Title: Effect of vitamin B12 limitation on amino acids and methionine-cycle metabolites in Navicula pelliculosa under saturating light

The diatom Navicula (Fistulifera) pelliculosa CCMP 543 was grown under saturating light with limiting or replete cobalamin (vitamin B12). Cells were filtered in exponential phase and polar metabolites were measured by positive-mode HILIC mass spectrometry. B12 serves as a cofactor for one form of methionine synthase, but this species also carries a cobalamin-independent form.

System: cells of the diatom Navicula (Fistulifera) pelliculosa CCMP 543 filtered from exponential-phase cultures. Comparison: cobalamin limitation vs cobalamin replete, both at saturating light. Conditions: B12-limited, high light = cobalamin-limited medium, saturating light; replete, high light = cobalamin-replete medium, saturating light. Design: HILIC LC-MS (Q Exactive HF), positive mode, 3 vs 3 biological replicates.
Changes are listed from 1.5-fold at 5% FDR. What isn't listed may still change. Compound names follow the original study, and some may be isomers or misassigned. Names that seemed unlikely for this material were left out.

Of 14 compounds tested, 7 were higher and none lower in “B12-limited, high light” than in “replete, high light”.

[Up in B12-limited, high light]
* S-Adenosylhomocysteine: 2.6x
* Citrulline: 2.2x
* Histidine: 2.1x
* Lysine: 1.8x
* Asparagine: 1.7x
* Tyrosine: 1.7x
* Glutamic acid: 1.6x

S-adenosylhomocysteine rises the most under B12 limitation. It is accompanied by modest increases in several free amino acids, including citrulline, histidine, lysine, asparagine, tyrosine and glutamate.